# Metabolites in leaves of well-watered Chimonobambusa quadrangularis seedlings (negative-ion LC-MS)

Leaves were taken from seedlings of the square bamboo Chimonobambusa quadrangularis that were kept well watered and not inoculated with a mycorrhizal fungus. These plants served as the baseline in a study of how the arbuscular mycorrhizal fungus Funneliformis mosseae and drought change leaf metabolism. Frozen leaf powder was extracted with cold methanol, acetonitrile and water, and the extracts were profiled by untargeted reversed-phase LC-MS/MS in negative-ion mode.

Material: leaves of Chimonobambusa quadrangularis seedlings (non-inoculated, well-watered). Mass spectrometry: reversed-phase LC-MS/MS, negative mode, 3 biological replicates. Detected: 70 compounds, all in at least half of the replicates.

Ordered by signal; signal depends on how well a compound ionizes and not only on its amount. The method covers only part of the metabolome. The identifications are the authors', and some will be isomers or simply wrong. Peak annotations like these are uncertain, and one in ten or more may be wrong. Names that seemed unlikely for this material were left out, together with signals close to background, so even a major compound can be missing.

1. Citric acid
2. Phosphate
3. Malic acid
4. Neochlorogenic acid
5. Isoschaftoside
6. Caffeoylquinic acid
7. Gluconic acid
8. Apigenin 6,8-di-C-pentoside
9. Glucaric acid
10. 3-O-Feruloylquinic acid
11. Schaftoside
12. Lactic acid
13. Trehalose
14. Coumaroylquinic acid
15. Caffeic acid
16. Aconitic acid
17. 13-HOTrE
18. Sinapoyl hexoside
19. Feruloyl hexoside
20. DGMG 18:3
21. LPC 18:3
22. Succinic acid
23. LPA 18:3
24. Threonic acid
25. 4-p-Coumaroylquinic acid
26. Ribose
27. 4-Feruloylquinic acid
28. Thymidine
29. Pyruvic acid
30. Glycerophosphoglycerol
31. Aspartic acid
32. LPI 18:3
33. LPC 18:2
34. LPA 18:2
35. LPG 18:3
36. Glyceric acid
37. Vitexin
38. Glucose
39. Luteolin 7-glucoside
40. SQMG 16:0
41. Citramalic acid
42. Guanosine
43. LPE 18:3
44. Ferulic acid
45. Azelaic acid
46. Malonic acid
47. Ala-Ala
48. Naringenin
49. LPE 18:2
50. 4-Hydroxycinnamic acid
51. Uridine
52. LPE 16:0
53. 3-Methyl-2-oxovaleric acid
54. Caffeic acid hexoside
55. Pyroglutamic acid
56. 2-Oxoglutaric acid
57. 2-Isopropylmalic acid
58. Sinapic acid
59. 4-Hydroxybenzoic acid
60. Tryptophan
61. Phenylalanine
62. Ala-Ile
63. Apigenin 8-C-arabinoside
64. Serine
65. LPE 18:1
66. LPA 18:1
67. Gluconolactone
68. LPG 18:2
69. Ascorbic acid
70. Abscisic acid

Citric acid, phosphate and malic acid lead the list, followed by hydroxycinnamoylquinic acids such as neochlorogenic, caffeoylquinic and feruloylquinic acids and by flavone C-glycosides including isoschaftoside, schaftoside and vitexin, all typical of grass leaves. 18:3 is the most common chain among the lysophospholipids, consistent with the linolenate-rich membranes of chloroplasts. Ranks reflect ion signal, which depends on how well each compound ionizes as well as on its amount.